## Anisakis pegreffii larval excretory-secretory metabolites at 19 °C versus 13 °C

Third-stage larvae of Anisakis pegreffii, a fish-borne nematode that can infect people, were split into separate cultures in phosphate-buffered saline. Cultures were held for 24 h at either 13 °C or 19 °C. The released metabolites were then profiled by untargeted LC-MS in positive ion mode, with putative annotation by accurate mass.

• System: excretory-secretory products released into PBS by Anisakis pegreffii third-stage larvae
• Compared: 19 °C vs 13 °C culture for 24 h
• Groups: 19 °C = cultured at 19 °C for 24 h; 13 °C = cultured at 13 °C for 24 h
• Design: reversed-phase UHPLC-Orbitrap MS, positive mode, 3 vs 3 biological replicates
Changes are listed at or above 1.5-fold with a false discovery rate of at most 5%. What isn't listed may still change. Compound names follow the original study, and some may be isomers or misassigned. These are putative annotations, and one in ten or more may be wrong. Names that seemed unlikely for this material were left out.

Of 13 compounds compared, 1 was higher and 1 lower in “19 °C” than in “13 °C”.

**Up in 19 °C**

| molecule | fold change | consistent replicates | q |
| --- | --- | --- | --- |
| Pipecolic acid | 3.4x | 3/3 | 0.007 |

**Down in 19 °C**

| compound | fold change | consistent replicates | q |
| --- | --- | --- | --- |
| Cystine | 1.8x | 3/3 | 0.01 |

Pipecolic acid, a product of lysine breakdown, was higher at the warmer temperature, and cystine was lower. Both shifts were also seen at 25 °C. The cultures at each temperature were drawn from one pool of larvae from two fish, so they repeat the culture rather than sample independent hosts.